Title: Protein abundance in mature dry seeds of Arabidopsis thaliana (rows 1–465 of 10709)

Mature, dry seeds of Arabidopsis thaliana Col-0 were surface-sterilized, kept at 4 °C and sampled without imbibition. Arabidopsis seeds store nitrogen mainly as 12S cruciferins and 2S albumins and store oil in oil bodies coated by oleosins. Proteins were measured by label-free mass spectrometry and ranked by estimated molar abundance.

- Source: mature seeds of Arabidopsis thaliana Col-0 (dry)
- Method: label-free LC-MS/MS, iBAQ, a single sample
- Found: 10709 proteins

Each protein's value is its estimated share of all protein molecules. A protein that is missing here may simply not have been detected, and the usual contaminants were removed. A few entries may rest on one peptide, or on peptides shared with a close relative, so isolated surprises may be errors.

CRA1 (12S seed storage protein CRA1): 8.7%; CRB (12S seed storage protein CRB): 6.6%; CRC (12S seed storage protein CRC): 6%; AT2S4 (2S seed storage protein 4): 3.4%; SESA5 (2S seed storage protein 5): 1.7%; PAP85 (Vicilin-like seed storage protein At3g22640): 1.7%; At3g01570 (Oleosin 5): 1.7%; CRD (12S seed storage protein CRD): 1.6%; At1g14950 ((thale cress) hypothetical protein): 1.4%; EM1 (Em-like protein GEA1): 1.2%; HSD1: 0.87%; At2g28490 (Vicilin-like seed storage protein At2g28490): 0.87%.
OBAP1A (Oil body-associated protein 1A): 0.76%; At4g36700 (Vicilin-like seed storage protein At4g36700): 0.7%; PER1 (1-Cys peroxiredoxin PER1): 0.68%; At1g14930 ((thale cress) hypothetical protein): 0.66%; AT2S3 (2S seed storage protein 3): 0.66%; ChlADR1 (NADPH-dependent aldehyde reductase 1, chloroplastic): 0.62%; At2g34700 (Pollen Ole e 1 allergen and extensin family protein): 0.61%; HSP17.7 (17.7 kDa class II heat shock protein): 0.59%; At1g14940 (Bet v I/Major latex protein domain-containing protein): 0.59%; AT2S1 (2S seed storage protein 1): 0.56%; ATS3 (Embryo-specific protein ATS3): 0.54%; BGLU19 (Beta-glucosidase 19): 0.53%.
MSD2 (Superoxide dismutase [Mn] 2, mitochondrial): 0.53%; HSP17.4A (17.4 kDa class I heat shock protein): 0.48%; CYP18-3 (Peptidyl-prolyl cis-trans isomerase CYP18-3): 0.45%; At1g07660 (Histone H4): 0.45%; PXG1 (Peroxygenase 1): 0.45%; OBAP2A (Oil body-associated protein 2A): 0.45%; PER12 (Peroxidase 12): 0.44%; ATTI7 (Defensin-like protein 192): 0.43%; APA1 (Aspartic proteinase A1): 0.42%; APA2 (Aspartic proteinase A2): 0.39%; At3g18570 (Oleosin family protein): 0.38%; OL3 (Oleosin 14.9 kDa): 0.38%.
LEA (Probable dehydrin LEA): 0.36%; At3g17520 (Late embryogenesis abundant protein (LEA) family protein): 0.35%; XTH25 (Probable xyloglucan endotransglucosylase/hydrolase protein 25): 0.34%; AT3G44100: 0.34%; At2g21820 (At2g21820): 0.34%; LTP2 (Non-specific lipid-transfer protein 2): 0.33%; At2g42560 (Seed maturation protein): 0.32%; OL2 (Oleosin 20.3 kDa): 0.3%; At5g40420 (Oleosin 21.2 kDa): 0.29%; RAB28 (Late embryogenesis abundant protein 31): 0.28%; GAPC1 (Glyceraldehyde-3-phosphate dehydrogenase GAPC1, cytosolic): 0.28%; At1g52740 (Probable histone H2A variant 3): 0.27%.
A1: 0.27%; TIL (Temperature-induced lipocalin-1): 0.26%; At4g25140 (Oleosin 18.5 kDa): 0.26%; GLX1 (Lactoylglutathione lyase GLX1): 0.26%; At3g05260 (Glucose and ribitol dehydrogenase homolog 2): 0.26%; RUB1 (Ubiquitin-NEDD8-like protein RUB1): 0.25%; JAL36 (Jacalin-related lectin 36): 0.25%; PRXIIB (Peroxiredoxin-2B): 0.24%; H2B (Histone H2B.6): 0.23%; At1g04660 (Uncharacterized protein): 0.22%; At5g01300 (PEBP (Phosphatidylethanolamine-binding protein) family protein): 0.21%; ACT7 (Actin-7): 0.21%.
HTR2 (Histone H3.1): 0.2%; BBM (AP2-like ethylene-responsive transcription factor BBM): 0.2%; GLP5A (Germin-like protein subfamily 1 member 20): 0.19%; AT1G19900: 0.19%; At2g25890 (Oleosin): 0.19%; CYS6 (Cysteine proteinase inhibitor 6): 0.19%; At1g53240 (Malate dehydrogenase 1, mitochondrial): 0.19%; At1g54860 ((thale cress) hypothetical protein): 0.19%; At5g38170 ((thale cress) hypothetical protein): 0.18%; PDIL1-1 (Protein disulfide isomerase-like 1-1): 0.18%; At3g53040 (Late embryogenesis abundant protein At3g53040): 0.17%; HSP70-5 (Heat shock 70 kDa protein 5): 0.17%.
At5g07030 (Peptidase A1 domain-containing protein): 0.17%; NSP2 (Thiohydroximate-O-sulfate sulfur/sulfate-lyase (nitrile-forming) NSP2): 0.17%; ECP31 (Late embryogenesis abundant protein 32): 0.17%; TIP3-1 (Aquaporin TIP3-1): 0.17%; LEA29 (Late embryogenesis abundant protein 29): 0.16%; RPL9B (Large ribosomal subunit protein uL6z/uL6y): 0.16%; RPS8A (Small ribosomal subunit protein eS8z): 0.16%; VDAC1 (Mitochondrial outer membrane protein porin 1): 0.16%; At2g18540 (Vicilin-like seed storage protein At2g18540): 0.16%; LEA7 (Late embryogenesis abundant protein 7): 0.16%; RPL5A (Large ribosomal subunit protein uL18z): 0.16%; ENO2 (Bifunctional enolase 2/transcriptional activator): 0.15%.
RPS17B (Small ribosomal subunit protein eS17y): 0.15%; PRXIIE (Peroxiredoxin-2E, chloroplastic): 0.15%; DRT112 (Plastocyanin major isoform, chloroplastic): 0.14%; DHAR1 (Glutathione S-transferase DHAR1, mitochondrial): 0.14%; RPS28A (Small ribosomal subunit protein eS28z/eS28y): 0.14%; rbcL (Ribulose bisphosphate carboxylase large chain): 0.14%; OEP162 (Outer envelope pore protein 16-2, chloroplastic): 0.14%; At1g07645 (DSI-1VOC): 0.14%; TRX3 (Thioredoxin H3): 0.14%; VDAC3 (Mitochondrial outer membrane protein porin 3): 0.14%; At5g19510 (Elongation factor 1-beta 2): 0.13%; HSP70-1 (Heat shock 70 kDa protein 1): 0.13%.
LHCB1.1: 0.13%; BIP2 (Heat shock 70 kDa protein BIP2): 0.13%; RPP2A (Large ribosomal subunit protein P2z): 0.13%; At3g52550 (Uncharacterized protein): 0.13%; At3g15280 ((thale cress) hypothetical protein): 0.12%; At5g08690 (ATP synthase subunit beta-2, mitochondrial): 0.12%; At3g58450 ((thale cress) hypothetical protein): 0.12%; RPL28A (Large ribosomal subunit protein eL28z): 0.12%; PED1 (3-ketoacyl-CoA thiolase 2, peroxisomal): 0.12%; RPL18C (Large ribosomal subunit protein eL18x): 0.12%; LEA46 (Late embryogenesis abundant protein 46): 0.12%; XERO2 (Dehydrin Xero 2): 0.12%.
PXG2 (Peroxygenase 2): 0.11%; NUDT3 (Nudix hydrolase 3): 0.11%; At3g15260 (Probable protein phosphatase 2C 39): 0.11%; At1g07985 (Expressed protein): 0.11%; MDH1 (Malate dehydrogenase 1, cytoplasmic): 0.11%; RPL14B (Large ribosomal subunit protein eL14y): 0.11%; FBA8 (Fructose-bisphosphate aldolase 8, cytosolic): 0.11%; RPL26A (Large ribosomal subunit protein uL24z): 0.11%; GRXC2 (Glutaredoxin-C2): 0.11%; ECP63 (Late embryogenesis abundant protein ECP63): 0.11%; RPL6B (Large ribosomal subunit protein eL6y): 0.11%; LEA6 (Late embryogenesis abundant protein 6): 0.1%.
At5g01670 (At5g01670): 0.1%; At2g23110 (At2g23110): 0.1%; GLB1 (Nitrogen regulatory protein P-II homolog): 0.1%; PXG5 (Probable peroxygenase 5): 0.1%; FER2 (Ferritin-2, chloroplastic): 0.099%; UGP1 (UTP--glucose-1-phosphate uridylyltransferase 1): 0.099%; PGK3 (Phosphoglycerate kinase 3, cytosolic): 0.099%; FDH1 (Formate dehydrogenase, chloroplastic/mitochondrial): 0.097%; CYS4 (Cysteine proteinase inhibitor 4): 0.096%; TPP2 (Tripeptidyl-peptidase 2): 0.095%; At1g72100 (Late embryogenesis abundant domain-containing protein / LEA domain-containing protein): 0.095%; BGLU23 (Beta-glucosidase 23): 0.095%.
KAS1 (3-oxoacyl-[acyl-carrier-protein] synthase I, chloroplastic): 0.093%; RPS13B (Small ribosomal subunit protein uS15y): 0.091%; CTIMC (Triosephosphate isomerase, cytosolic): 0.09%; ADH1 (Alcohol dehydrogenase class-P): 0.09%; MSD1 (Superoxide dismutase [Mn] 1, mitochondrial): 0.089%; CYP18-4 (Peptidyl-prolyl cis-trans isomerase CYP18-4): 0.088%; M10 (Late embryogenesis abundant protein M10): 0.088%; BAS1 (2-Cys peroxiredoxin BAS1, chloroplastic): 0.087%; PARP3 (Protein ADP-ribosyltransferase PARP3): 0.087%; At4g21020 (Late embryogenesis abundant protein (LEA) family protein): 0.087%; PRXQ (Peroxiredoxin Q, chloroplastic): 0.086%; At1g30230 (Elongation factor 1-delta 1): 0.086%.
At3g07230 (Wound-induced basic protein): 0.085%; At2g21160 (Translocon-associated protein subunit alpha): 0.085%; LOS1 (Elongation factor 2): 0.084%; NADP-ME1 (NADP-dependent malic enzyme 1): 0.084%; At3g62290 (AT3G62290 protein): 0.083%; MOD1 (Enoyl-[acyl-carrier-protein] reductase [NADH], chloroplastic): 0.083%; GPX6 (Probable phospholipid hydroperoxide glutathione peroxidase 6, mitochondrial): 0.083%; RPSaA (Small ribosomal subunit protein uS2z): 0.082%; RPS18A (Small ribosomal subunit protein uS13z/uS13y/uS13x): 0.082%; CAT3 (Catalase-3): 0.082%; GRXC1 (Glutaredoxin-C1): 0.081%; RPS4B (Small ribosomal subunit protein eS4y): 0.081%.
RIDA (Reactive Intermediate Deaminase A, chloroplastic): 0.081%; HSP90-2 (Heat shock protein 90-2): 0.08%; At1g02700 ((thale cress) hypothetical protein): 0.08%; RPL35A (Large ribosomal subunit protein uL29z): 0.08%; At5g38160 ((thale cress) hypothetical protein): 0.079%; RPL7B (Large ribosomal subunit protein uL30y): 0.079%; RPP0B (Large ribosomal subunit protein uL10y): 0.078%; RPS20A (Small ribosomal subunit protein uS10z/uS10x): 0.078%; APA3 (Aspartic proteinase A3): 0.077%; AIG2LA (AIG2-like protein A): 0.077%; AT4G36600: 0.077%; RPL23AB (Large ribosomal subunit protein uL23y): 0.077%.
HSD5 (11-beta-hydroxysteroid dehydrogenase-like 5): 0.076%; CICDH (Cytosolic isocitrate dehydrogenase [NADP]): 0.075%; RTNLB1 (Reticulon-like protein B1): 0.075%; CAT2 (Catalase-2): 0.074%; At5g02240 (Uncharacterized protein At5g02240): 0.074%; PDIL2-1 (Protein disulfide-isomerase like 2-1): 0.074%; CSD2 (Superoxide dismutase [Cu-Zn] 2, chloroplastic): 0.074%; At1g65090 (Nucleolin): 0.074%; P23-1 (Co-chaperone protein p23-1): 0.073%; TCTP1 (Translationally-controlled tumor protein 1): 0.073%; At4g36195 (Prolyl carboxypeptidase like protein): 0.072%; At3g62730 (Desiccation-like protein): 0.071%.
NDK1 (Nucleoside diphosphate kinase 1): 0.07%; SAHH1 (Adenosylhomocysteinase 1): 0.07%; VDAC2 (Mitochondrial outer membrane protein porin 2): 0.07%; RPL7AB (Large ribosomal subunit protein eL8y): 0.069%; At1g57720 (Probable elongation factor 1-gamma 2): 0.068%; At5g66780 ((thale cress) hypothetical protein): 0.067%; At5g44310 (Late embryogenesis abundant protein (LEA) family protein): 0.067%; HSP70-4 (Heat shock 70 kDa protein 4): 0.066%; At5g10160 (3-hydroxyacyl-[acyl-carrier-protein] dehydratase): 0.066%; GSTU20 (Glutathione S-transferase U20): 0.066%; GSTF2 (Glutathione S-transferase F2): 0.064%; LPD2 (Dihydrolipoyl dehydrogenase 2, chloroplastic): 0.064%.
PGK1 (Phosphoglycerate kinase 1, chloroplastic): 0.064%; HSP90-1 (Heat shock protein 90-1): 0.064%; PER22 (Peroxidase 22): 0.063%; At5g20950 (Beta-D-glucan exohydrolase-like protein): 0.063%; PME36 (Probable pectinesterase/pectinesterase inhibitor 36): 0.062%; AT4G12290: 0.062%; ADK1 (Adenosine kinase 1): 0.062%; EIF4A1 (Eukaryotic initiation factor 4A-1): 0.061%; CLPB1 (Chaperone protein ClpB1): 0.061%; At1g48990 (F27J15.22): 0.061%; At4g30880 (Bifunctional inhibitor/plant lipid transfer protein/seed storage helical domain-containing protein): 0.06%; PRXIIF (Peroxiredoxin-2F, mitochondrial): 0.06%.
RPS14C (Small ribosomal subunit protein uS11x): 0.06%; RPS24B (Small ribosomal subunit protein eS24y): 0.06%; RBCS-2B (Ribulose bisphosphate carboxylase small subunit 2B, chloroplastic): 0.06%; LEA14 (Probable desiccation-related protein LEA14): 0.06%; XYLA (Xylose isomerase): 0.06%; CYP19-1 (Peptidyl-prolyl cis-trans isomerase CYP19-1): 0.06%; RPS9B (Small ribosomal subunit protein uS4z): 0.06%; BGLU44 (Beta-glucosidase 44): 0.059%; ACBP6 (Acyl-CoA-binding domain-containing protein 6): 0.058%; AAO4 (Aldehyde oxidase 4): 0.058%; VHA-G1 (V-type proton ATPase subunit G1): 0.058%; RPS25B (Small ribosomal subunit protein eS25y): 0.058%.
SBTI1.1 (Subtilisin-like protease SBT1.1): 0.057%; At5g13850 (Nascent polypeptide-associated complex subunit alpha-like protein 3): 0.057%; HSP90-7 (Endoplasmin homolog): 0.057%; AT5G14030: 0.057%; RPL36C (Large ribosomal subunit protein eL36x): 0.056%; SSL9 (Protein STRICTOSIDINE SYNTHASE-LIKE 9): 0.056%; At2g07698 (ATP synthase subunit alpha, mitochondrial): 0.056%; At3g11930 (UspA domain-containing protein): 0.056%; SCPL19 (Serine carboxypeptidase-like 19): 0.055%; At1g71950 (Inhibitor I9 domain-containing protein): 0.055%; At2g38870 (Protease inhibitor): 0.054%; bVPE (Vacuolar-processing enzyme beta-isozyme): 0.054%.
ADH2 (Alcohol dehydrogenase class-3): 0.054%; PLAT1 (PLAT domain-containing protein 1): 0.053%; At2g33590 (CRL1): 0.053%; ACCT2 (Acetyl-CoA acetyltransferase 2): 0.053%; FBA2 (Fructose-bisphosphate aldolase 2, chloroplastic): 0.053%; THI1 (Thiamine thiazole synthase, chloroplastic): 0.052%; RPP2B (Large ribosomal subunit protein P2y): 0.052%; RPS15AA (Small ribosomal subunit protein uS8z/uS8w): 0.052%; ALDH7B4 (Aldehyde dehydrogenase family 7 member B4): 0.051%; AT1G17100: 0.051%; At1g62225 ((thale cress) hypothetical protein): 0.051%; SBT1.8 (Subtilisin-like protease SBT1.8): 0.051%.
RPS7C (Small ribosomal subunit protein eS7x): 0.05%; CDC48A (Cell division control protein 48 homolog A): 0.05%; TKL-1 (Transketolase-1, chloroplastic): 0.05%; ACP1 (Acyl carrier protein 1, chloroplastic): 0.05%; PAB1 (Proteasome subunit alpha type-2-A): 0.05%; VHA-B1 (V-type proton ATPase subunit B1): 0.05%; VHA-c3: 0.05%; PSBQ1 (Oxygen-evolving enhancer protein 3-1, chloroplastic): 0.049%; RPL11B (Large ribosomal subunit protein uL5y/uL5x/uL5w): 0.049%; FLA1 (Fasciclin-like arabinogalactan protein 1): 0.049%; RPS5A (Small ribosomal subunit protein uS7z): 0.048%; FLA8 (Fasciclin-like arabinogalactan protein 8): 0.048%.
CPN10 (10 kDa chaperonin, mitochondrial): 0.048%; At5g35660 (Uncharacterized protein At5g35660): 0.047%; TUBA4: 0.047%; FSD1 (Superoxide dismutase [Fe] 1, chloroplastic): 0.047%; MPPalpha1 (Probable mitochondrial-processing peptidase subunit alpha-1, mitochondrial): 0.047%; ENO1 (Enolase 1, chloroplastic): 0.047%; RPL27AB (Large ribosomal subunit protein uL15y): 0.047%; HSP70-8 (Heat shock 70 kDa protein 8): 0.046%; SBT1.7 (Subtilisin-like protease SBT1.7): 0.046%; TUBB3: 0.046%; At1g24360 (3-oxoacyl-[acyl-carrier-protein] reductase, chloroplastic): 0.046%; At5g01650 (Tautomerase/MIF superfamily protein): 0.045%.
At1g62000 (UPF0540 protein At1g62000): 0.045%; AER (NADPH-dependent oxidoreductase 2-alkenal reductase): 0.044%; SBT1.4 (Subtilisin-like protease SBT1.4): 0.044%; At2g21870 (Probable ATP synthase 24 kDa subunit, mitochondrial): 0.044%; At1g47980 (Desiccation-like protein): 0.044%; RPS3AB (Small ribosomal subunit protein eS1y): 0.044%; CEQORH (Chloroplast envelope quinone oxidoreductase homolog): 0.044%; RBG8 (Glycine-rich RNA-binding protein 8): 0.044%; AT1G20225: 0.044%; RPS19A (Small ribosomal subunit protein eS19z): 0.044%; AAE3 (Oxalate--CoA ligase): 0.044%; RD21A (Cysteine proteinase RD21A): 0.043%.
At3g12390 (Nascent polypeptide-associated complex subunit alpha-like protein 1): 0.043%; PDIL1-2 (Protein disulfide isomerase-like 1-2): 0.043%; AGP31 (Non-classical arabinogalactan protein 31): 0.043%; AAC1 (ADP,ATP carrier protein 1, mitochondrial): 0.043%; LTI65 (Low-temperature-induced 65 kDa protein): 0.043%; RTNLB2 (Reticulon-like protein B2): 0.043%; RPL4D (Large ribosomal subunit protein uL4y): 0.043%; At5g13980 (Probable alpha-mannosidase At5g13980): 0.043%; RACK1A (Small ribosomal subunit protein RACK1z): 0.043%; GSTU19 (Glutathione S-transferase U19): 0.043%; AT5G13420: 0.042%; PLAT2 (PLAT domain-containing protein 2): 0.042%.
HSP70-10 (Heat shock 70 kDa protein 10, mitochondrial): 0.042%; At4g23670 (Bet v I/Major latex protein domain-containing protein): 0.042%; NIT1 (Nitrilase 1): 0.042%; TIP1-2 (Aquaporin TIP1-2): 0.042%; MS1 (5-methyltetrahydropteroyltriglutamate--homocysteine methyltransferase 1): 0.042%; At3g16190 (Probable inactive nicotinamidase At3g16190): 0.042%; MFT (Protein MOTHER of FT and TFL1): 0.041%; RPL23A (Large ribosomal subunit protein uL14x/uL14z/uL14y): 0.041%; SOUL-1: 0.041%; RPL22B (Large ribosomal subunit protein eL22z): 0.041%; OMR1 (Threonine dehydratase biosynthetic, chloroplastic): 0.041%; GAPA1 (Glyceraldehyde-3-phosphate dehydrogenase GAPA1, chloroplastic): 0.041%.
XYL1 (Alpha-xylosidase 1): 0.04%; ACO1 (Aconitate hydratase 1): 0.04%; LTP4 (Non-specific lipid-transfer protein 4): 0.04%; SHM4 (Serine hydroxymethyltransferase 4): 0.04%; At1g62080 (UPF0540 protein At1g62080): 0.04%; RAN1 (GTP-binding nuclear protein Ran-1): 0.04%; At1g51060 (Probable histone H2A.1): 0.04%; RPL17B (Large ribosomal subunit protein uL22y): 0.04%; RPP3B (Large ribosomal subunit protein P3y): 0.039%; RPL13B (Large ribosomal subunit protein eL13z): 0.039%; psbC (Photosystem II CP43 reaction center protein): 0.039%; At1g76160 (Pectinesterase, putative): 0.039%.
RPS10C (Small ribosomal subunit protein eS10x): 0.039%; At1g54690 (Probable histone H2AXb): 0.039%; AT4G38810: 0.038%; ARPN (Basic blue protein): 0.038%; At2g22230 (3-hydroxyacyl-[acyl-carrier-protein] dehydratase): 0.037%; ALDH2B4 (Aldehyde dehydrogenase family 2 member B4, mitochondrial): 0.037%; OASA1 (Cysteine synthase 1): 0.037%; GDPDL4 (Glycerophosphodiester phosphodiesterase GDPDL4): 0.037%; ARP1 (Large ribosomal subunit protein uL3z): 0.037%; EBP1 (ERBB-3 BINDING PROTEIN 1): 0.037%; CLPC1 (Chaperone protein ClpC1, chloroplastic): 0.037%; At3g54400 (Peptidase A1 domain-containing protein): 0.037%.
CAR7 (Protein C2-DOMAIN ABA-RELATED 7): 0.037%; GAPB (Glyceraldehyde-3-phosphate dehydrogenase GAPB, chloroplastic): 0.037%; FLR1 (Leucine-rich repeat protein FLOR 1): 0.037%; VHA-A (V-type proton ATPase catalytic subunit A): 0.036%; RPL32A (Large ribosomal subunit protein eL32z): 0.036%; PAE1 (Proteasome subunit alpha type-5-A): 0.036%; PDF1.1 (Defensin-like protein 13): 0.036%; MLP31 (MLP-like protein 31): 0.036%; MLS (Malate synthase): 0.036%; At1g27990 (AT1G27990 protein): 0.036%; PAP6 (Plastid-lipid-associated protein 6, chloroplastic): 0.036%; GLP1 (Germin-like protein subfamily 3 member 1): 0.036%.
RBCS-1A (Ribulose bisphosphate carboxylase small subunit 1A, chloroplastic): 0.036%; At5g03900 (Uncharacterized protein At5g03900, chloroplastic): 0.036%; At3g52300 (ATP synthase subunit d, mitochondrial): 0.036%; SCP2 (Sterol carrier protein 2): 0.035%; RPS3B (Small ribosomal subunit protein uS3y): 0.035%; MP3 (Probable steroid-binding protein 3): 0.035%; PRF1 (Profilin-1): 0.035%; ELF5A-3 (Eukaryotic translation initiation factor 5A-3): 0.035%; LPD1 (Dihydrolipoyl dehydrogenase 1, mitochondrial): 0.035%; At5g19860 (Uncharacterized protein): 0.035%; CNX1 (Calnexin homolog 1): 0.035%; At1g10590 (At1g10590/F20B24_1): 0.035%.
RPS7A (Small ribosomal subunit protein eS7z): 0.035%; psbB (Photosystem II CP47 reaction center protein): 0.035%; TT10 (Laccase-15): 0.034%; STR16 (Thiosulfate sulfurtransferase 16, chloroplastic): 0.034%; VTE1 (Tocopherol cyclase, chloroplastic): 0.034%; BTF3 (Basic transcription factor 3): 0.034%; RPS27B (Small ribosomal subunit protein eS27y): 0.034%; At5g47030 (ATP synthase subunit delta', mitochondrial): 0.034%; CYN (Cyanate hydratase): 0.034%; HSP23.6 (23.6 kDa heat shock protein, mitochondrial): 0.034%; At2g30620 (Histone H1.2): 0.034%; At3g47520 (Malate dehydrogenase, chloroplastic): 0.034%.
At4g21580 (Enoyl reductase (ER) domain-containing protein): 0.034%; RPS6B (Small ribosomal subunit protein eS6y): 0.033%; GDH1 (Glutamate dehydrogenase 1): 0.033%; PSBO1 (Oxygen-evolving enhancer protein 1-1, chloroplastic): 0.033%; At3g22845 (Transmembrane emp24 domain-containing protein p24beta3): 0.033%; GSTF9 (Glutathione S-transferase F9): 0.033%; AT5G04750: 0.033%; RPL27B (Large ribosomal subunit protein eL27y): 0.033%; HSP70-6 (Heat shock 70 kDa protein 6, chloroplastic): 0.033%; NIT2 (Nitrilase 2): 0.033%; LTPG1 (Non-specific lipid transfer protein GPI-anchored 1): 0.033%; ACO3 (Aconitate hydratase 3, mitochondrial): 0.033%.
TSN1 (Ribonuclease TUDOR 1): 0.033%; psbD (Photosystem II D2 protein): 0.033%; PSBP1 (Oxygen-evolving enhancer protein 2-1, chloroplastic): 0.033%; RPL15A (Large ribosomal subunit protein eL15z): 0.032%; At3g16530 (Lectin-like protein At3g16530): 0.032%; atpB (ATP synthase subunit beta, chloroplastic): 0.032%; GLN1-3 (Glutamine synthetase cytosolic isozyme 1-3): 0.032%; CYTC-1 (Cytochrome c-1): 0.032%; CSY4 (Citrate synthase 4, mitochondrial): 0.032%; PGM2 (Probable 2,3-bisphosphoglycerate-independent phosphoglycerate mutase 2): 0.032%; At1g66430 (Probable fructokinase-6, chloroplastic): 0.032%; RPL6A (Large ribosomal subunit protein eL6z): 0.032%.
RPS24A (Small ribosomal subunit protein eS24z): 0.031%; MBD10 (Methyl-CpG-binding domain-containing protein 10): 0.031%; CML27 (Probable calcium-binding protein CML27): 0.031%; PYD1 (Dihydropyrimidine dehydrogenase (NADP(+)), chloroplastic): 0.031%; AT3G53990: 0.031%; At1g32710 (Putative cytochrome c oxidase subunit 6b-like): 0.031%; GLN1-5 (Glutamine synthetase cytosolic isozyme 1-5): 0.031%; GRF10 (14-3-3-like protein GF14 epsilon): 0.031%; CSD3 (Superoxide dismutase [Cu-Zn] 3): 0.031%; RABC1 (Ras-related protein RABC1): 0.031%; AT3G23570: 0.031%; RPL30C (Large ribosomal subunit protein eL30x): 0.031%.
PDIL1-4 (Protein disulfide isomerase-like 1-4): 0.03%; AVP1 (Pyrophosphate-energized vacuolar membrane proton pump 1): 0.03%; PER56 (Peroxidase 56): 0.03%; AT1G16850: 0.03%; At1g15320 (Seed dormancy control protein): 0.03%; MEE23 (Monolignol oxidoreductase AtBBE-like 15): 0.03%; RPL38A (Large ribosomal subunit protein eL38z/eL38y): 0.03%; CBSX3 (CBS domain-containing protein CBSX3, mitochondrial): 0.03%; AHL (3',5'-bisphosphate nucleotidase AHL): 0.03%; FBA6 (Fructose-bisphosphate aldolase 6, cytosolic): 0.03%; GRF4 (14-3-3-like protein GF14 phi): 0.03%; ENODL2 (Early nodulin-like protein 2): 0.029%.
FBA3 (Fructose-bisphosphate aldolase 3, chloroplastic): 0.029%; RPS26B (Small ribosomal subunit protein eS26z): 0.029%; CPN20 (20 kDa chaperonin, chloroplastic): 0.029%; CYP20-1 (Peptidyl-prolyl cis-trans isomerase CYP20-1): 0.029%; At4g13200 (Uncharacterized protein At4g13200, chloroplastic): 0.029%; TL29 (Thylakoid lumenal 29 kDa protein, chloroplastic): 0.029%; VHA-E1 (V-type proton ATPase subunit E1): 0.029%; KAS2 (3-oxoacyl-[acyl-carrier-protein] synthase II, chloroplastic): 0.029%; At4g27530 ((thale cress) hypothetical protein): 0.029%; At1g60710 (Probable aldo-keto reductase 4): 0.029%; RGP2 (UDP-arabinopyranose mutase 2): 0.029%; CYS5 (Cysteine proteinase inhibitor 5): 0.028%.
AGAL3 (Alpha-galactosidase 3): 0.028%; NFD2 (Protein NUCLEAR FUSION DEFECTIVE 2): 0.028%; At5g52840 (Probable NADH dehydrogenase [ubiquinone] 1 alpha subcomplex subunit 5, mitochondrial): 0.028%; At5g06060 (Tropinone reductase homolog At5g06060): 0.028%; PBG1 (Proteasome subunit beta type-4): 0.028%; SUS3 (Sucrose synthase 3): 0.028%; MPA1 (Puromycin-sensitive aminopeptidase): 0.028%; At2g24420 (AT2G24420 protein): 0.028%; IPS1 (Inositol-3-phosphate synthase isozyme 1): 0.028%; RPL12B (Large ribosomal subunit protein uL11y): 0.028%; CORI3 (Cystine lyase CORI3): 0.027%; UAH (Ureidoglycolate hydrolase): 0.027%.
RPL34C (Large ribosomal subunit protein eL34x): 0.027%; At3g10020 (Plant/protein): 0.027%; PDCB4 (PLASMODESMATA CALLOSE-BINDING PROTEIN 4): 0.027%; BXL4 (Beta-D-xylosidase 4): 0.027%; RPS16A (Small ribosomal subunit protein uS9z): 0.027%; PAD1 (Proteasome subunit alpha type-7-A): 0.027%; At4g16260 (Probable glucan endo-1,3-beta-glucosidase At4g16260): 0.027%; At5g39130 (Germin-like protein subfamily 1 member 16): 0.027%; KAB1 (Probable voltage-gated potassium channel subunit beta): 0.027%; BGLU15 (Beta-glucosidase 15): 0.027%; At5g02560 (Probable histone H2A.4): 0.027%; PGD3 (6-phosphogluconate dehydrogenase, decarboxylating 3, chloroplastic): 0.026%.
At3g27200 (At3g27200): 0.026%; CRT1 (Calreticulin-1): 0.026%; RPL7C (Large ribosomal subunit protein uL30x): 0.026%; COX6B-1 (Cytochrome c oxidase subunit 6b-1): 0.026%; CYTB5-E (Cytochrome b5 isoform E): 0.026%; CAM6 (Calmodulin-6): 0.026%; At5g44380 (Berberine bridge enzyme-like 24): 0.026%; CHC2 (Clathrin heavy chain 2): 0.026%; BGAL6 (Beta-galactosidase 6): 0.026%; At5g46230 (Uncharacterized protein At5g46230): 0.026%; At3g03590 (DM2 domain-containing protein): 0.026%; FLA7 (Fasciclin-like arabinogalactan protein 7): 0.026%.
ATJ3 (Chaperone protein dnaJ 3): 0.026%; HSP17.4B (17.4 kDa class III heat shock protein): 0.026%; CAD1 (Probable cinnamyl alcohol dehydrogenase 1): 0.026%; BTR1 (Protein BTR1): 0.026%; MPPbeta (Probable mitochondrial-processing peptidase subunit beta, mitochondrial): 0.025%; CSD1 (Superoxide dismutase [Cu-Zn] 1): 0.025%; PBD2 (Proteasome subunit beta type-2-B): 0.025%; RPS16C (Small ribosomal subunit protein uS9x): 0.025%; ASPG1 (Protein ASPARTIC PROTEASE IN GUARD CELL 1): 0.025%.

Cruciferins and 2S albumins lead the list, followed by several oleosins and oil-body-associated proteins. Late embryogenesis abundant proteins, the Em-like protein GEA1, small heat shock proteins and the 1-Cys peroxiredoxin PER1 are typical of desiccation-tolerant seeds.